**Dimethyl disulfide**

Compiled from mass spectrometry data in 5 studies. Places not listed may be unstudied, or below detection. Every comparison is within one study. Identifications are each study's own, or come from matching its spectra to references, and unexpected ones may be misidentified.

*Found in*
- fruit (Cucumis melo); 1 study
- longissimus dorsi muscle (Oryctolagus cuniculus); 1 study
- salt marsh sediment (microbial community); 1 study

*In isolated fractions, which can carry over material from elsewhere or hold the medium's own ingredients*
- cultured cells, headspace volatiles (Klebsiella pneumoniae); 1 study

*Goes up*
- Debaryomyces hansenii omitted vs complete community, day 31, in model smear-ripened cheese made from pasteurized cow's milk with a defined yeast and bacterial community: 2× (n=3, technical repeats)